## Metabolite changes in procyclic Trypanosoma brucei six days after RBP6 induction

This comparison sets glucose-free cultures of procyclic Trypanosoma brucei 29.13 six days after tetracycline induction of RBP6 against uninduced cells of the same line. RBP6 overexpression triggers in vitro differentiation along the route taken in the tsetse fly, from procyclic towards epimastigote-like and metacyclic-like forms. The parasites depend on mitochondrial metabolism of proline when glucose is withheld. Whole-cell extracts were measured by HILIC LC-MS.

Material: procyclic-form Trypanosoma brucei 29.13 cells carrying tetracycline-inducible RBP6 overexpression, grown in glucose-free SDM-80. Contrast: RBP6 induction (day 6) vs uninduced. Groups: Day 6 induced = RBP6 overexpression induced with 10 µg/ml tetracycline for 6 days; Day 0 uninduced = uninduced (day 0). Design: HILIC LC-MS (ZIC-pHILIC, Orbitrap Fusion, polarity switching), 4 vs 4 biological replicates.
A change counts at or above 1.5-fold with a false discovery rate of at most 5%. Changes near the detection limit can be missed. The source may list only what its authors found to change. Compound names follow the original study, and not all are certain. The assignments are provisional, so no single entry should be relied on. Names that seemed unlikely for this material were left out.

Of 33 compounds tested, 10 were higher and 2 lower in “Day 6 induced” than in “Day 0 uninduced”.

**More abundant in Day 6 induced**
molecule	fold	q
Thiamine	14-fold	2e-05
Citric acid	12-fold	0.003
Hypoxanthine	6.4-fold	8e-05
Thiamine monophosphate	4.2-fold	9e-05
NADH	3.9-fold	9e-05
Malic acid	3.7-fold	0.0004
Tryptophan	3.5-fold	0.01
Guanine	3.3-fold	0.007
Adenine	3.1-fold	0.003
Thiamine pyrophosphate	2.2-fold	0.003

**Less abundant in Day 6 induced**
compound	fold	q
CMP	6.1-fold	0.002
Proline	4.2-fold	0.002

Thiamine and citrate rise most, accompanied by higher malate, NADH and thiamine phosphates, while proline and CMP fall. By this stage the culture contains cells at several developmental stages.